Dethiobiotin

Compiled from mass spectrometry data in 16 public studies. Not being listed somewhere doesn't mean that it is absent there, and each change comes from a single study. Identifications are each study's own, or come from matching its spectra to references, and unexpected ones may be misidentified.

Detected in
* cultured cells (Bacillus siamensis) | 1 study
* feces (Mus musculus) | 1 study
* cultured cells (Mycolicibacterium smegmatis) | 1 study
* cultured cells (Salmonella enterica) | 1 study
* seawater (microbial community) | 1 study

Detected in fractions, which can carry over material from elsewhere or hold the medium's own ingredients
* coral reef seawater, dissolved organic matter (microbial community) | 2 studies
* cultured cells, culture medium (Bacillus subtilis) | 1 study
* cultured cells, outer membrane vesicles (Escherichia coli) | 1 study
* cultured cells, culture medium (Myxococcus xanthus) | 1 study
* cultured cells, culture medium (Prochlorococcus marinus) | 1 study
* cultured cells, culture medium (Synechococcus elongatus) | 1 study
* cultured cells, culture medium (Thalassiosira pseudonana) | 1 study
* cultured cells, culture medium (Thalassiosira pseudonana with Ruegeria pomeroyi) | 1 study
* cultured cells, culture medium (Thalassiosira pseudonana with Stenotrophomonas sp. SKA14) | 1 study
* cultured cells, culture medium (Thalassiosira pseudonana with Polaribacter dokdonensis) | 1 study
* sponge-associated seawater, dissolved organic matter (microbial community with Iotrochota birotulata) | 1 study
* sponge-associated seawater, dissolved organic matter (microbial community with Ircinia strobilina) | 1 study
* sponge-associated seawater, dissolved organic matter (microbial community with Niphates digitalis) | 1 study
* sponge-associated seawater, dissolved organic matter (microbial community with Xestospongia muta) | 1 study
* coral reef seawater, dissolved fraction (microbial community) | 1 study
* seawater, dissolved fraction (microbial community) | 1 study
* deep seawater, dissolved organic matter (microbial community) | 1 study